Lipids in human SU-DHL-6 lymphoma cells after 1 µM imidazole ketone erastin versus DMSO (positive-ion lipidomics)

Imidazole ketone erastin (IKE) is a potent inhibitor of the cystine-glutamate antiporter system xc-. Inhibiting it depletes glutathione and induces ferroptosis, a cell death driven by peroxidation of polyunsaturated membrane lipids. Human SU-DHL-6 diffuse large B cell lymphoma cells were treated with 1 µM IKE or DMSO for 24 hours, and lipids were profiled by positive-ion liquid chromatography–mass spectrometry.

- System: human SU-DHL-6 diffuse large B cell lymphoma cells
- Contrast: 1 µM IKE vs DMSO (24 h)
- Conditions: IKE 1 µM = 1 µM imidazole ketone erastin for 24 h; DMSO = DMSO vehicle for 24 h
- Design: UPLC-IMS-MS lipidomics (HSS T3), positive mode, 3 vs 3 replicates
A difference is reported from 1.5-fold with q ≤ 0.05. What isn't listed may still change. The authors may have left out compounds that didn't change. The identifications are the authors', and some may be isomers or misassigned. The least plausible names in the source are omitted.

Of 39 compounds compared, none was higher and 28 lower in “IKE 1 µM” than in “DMSO”.

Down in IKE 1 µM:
- PC 20:4_20:4 — 4.7-fold, 3/3 agree
- PC 16:1_20:4 — 3-fold, 3/3 agree
- PC 42:5 — 2.3-fold, 3/3 agree
- PC 42:10 — 2.2-fold, 3/3 agree
- PC 16:0_22:6 — 2.1-fold, 3/3 agree
- PC 32:2 — 2-fold, 3/3 agree
- PC 38:1 — 1.9-fold, 3/3 agree
- LPC 16:0 — 1.9-fold, 3/3 agree
- PC 14:0_16:0 — 1.9-fold, 3/3 agree
- PC 16:0_20:3 — 1.8-fold, 3/3 agree
- TG 16:1_16:1_20:4 — 1.8-fold, 3/3 agree
- PE P-18:0/22:4 — 1.8-fold, 3/3 agree
- PE P-18:1/20:4 — 1.7-fold, 3/3 agree
- PE 20:4_22:6 — 1.7-fold, 3/3 agree
- TG 16:1_16:1_18:2 — 1.7-fold, 3/3 agree
- PC 16:0_18:2 — 1.7-fold, 3/3 agree
- TG 16:0_18:1_20:5 — 1.7-fold, 3/3 agree
- TG 16:0_18:1_22:6 — 1.7-fold, 3/3 agree
- TG 14:0_16:1_18:1 — 1.7-fold, 3/3 agree
- TG 16:0_18:1_18:1 — 1.6-fold, 3/3 agree
- PE P-16:0/20:4 — 1.6-fold, 3/3 agree
- TG 16:0_20:4_22:6 or TG 14:0_20:5_22:5 — 1.6-fold, 3/3 agree
- TG 16:1_16:1_22:6 — 1.6-fold, 3/3 agree
- PE 18:0_20:4 — 1.6-fold, 3/3 agree
- TG 14:0_18:1_18:1 or TG 14:0_16:0_20:2 — 1.6-fold, 3/3 agree
- PC 16:0_16:0 — 1.5-fold, 3/3 agree
- TG 14:0_20:2_22:6 or TG 16:1_18:2_22:6 — 1.5-fold, 3/3 agree
- TG 16:1_16:1_18:1 or TG 14:0_16:0_20:3 — 1.5-fold, 3/3 agree

The decrease spans phosphatidylcholines, plasmalogen phosphatidylethanolamines and triglycerides. The largest fold falls are in polyunsaturated PCs, with PC 20:4_20:4 lowest. The table covers a preselected set of annotated features.